Title: Deoxycorticosterone

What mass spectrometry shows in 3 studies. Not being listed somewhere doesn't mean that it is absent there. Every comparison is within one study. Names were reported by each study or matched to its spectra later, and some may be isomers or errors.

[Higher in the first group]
* Nitroproston vs saline vehicle, 8 min after i.v. injection, in blood plasma of Chinchilla rabbits: 6.4-fold (n=6)
* Nitroproston vs saline vehicle, 18 min after i.v. injection, in blood plasma of Chinchilla rabbits: 13-fold (n=6)
* Nitroproston vs saline vehicle, 24 min after i.v. injection, in blood plasma of Chinchilla rabbits: 19-fold (n=6)
* Nitroproston vs saline vehicle, 60 min after i.v. injection, in blood plasma of Chinchilla rabbits: 250-fold (n=6)
* IDPN-induced tic disorder model vs saline control, in cerebral cortex of juvenile male Wistar rats: 4.2-fold (n=5)
* PCOS model (high-fat diet + DHEA) vs normal chow + vehicle, in feces of female C57BL/6 mice: 19-fold (n=6)
* IDPN-induced tic disorder model vs saline control, in striatum of juvenile male Wistar rats: 3.3-fold (n=5)

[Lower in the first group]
* Yulin Tong Bu formula vs no treatment, both in PCOS model mice, in feces of female C57BL/6 mice: 5.2-fold (n=6)